**TG 49:3**

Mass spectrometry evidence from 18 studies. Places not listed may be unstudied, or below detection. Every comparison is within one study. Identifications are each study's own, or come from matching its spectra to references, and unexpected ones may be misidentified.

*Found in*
blood plasma (Homo sapiens) — 4 studies
blood serum (Homo sapiens) — 2 studies
whole body (Anopheles coluzzii with Plasmodium falciparum) — 1 study
young adult (Caenorhabditis elegans) — 1 study
adult (Caenorhabditis elegans) — 1 study
peripheral blood mononuclear cells (Homo sapiens) — 1 study
Huh7 cells (Homo sapiens) — 1 study
skeletal muscle (Homo sapiens) — 1 study
heart left ventricle (Homo sapiens) — 1 study
breast milk (Homo sapiens) — 1 study
esophageal squamous cell carcinoma cells (Homo sapiens) — 1 study
OVCAR-8 cells (Homo sapiens) — 1 study
monocyte-derived macrophages (Homo sapiens with Mycobacterium tuberculosis) — 1 study
ovary (Mytilus edulis) — 1 study
testis (Mytilus edulis) — 1 study

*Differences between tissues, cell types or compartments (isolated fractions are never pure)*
ovary vs testis — Mytilus edulis — 5.4× higher (n=43)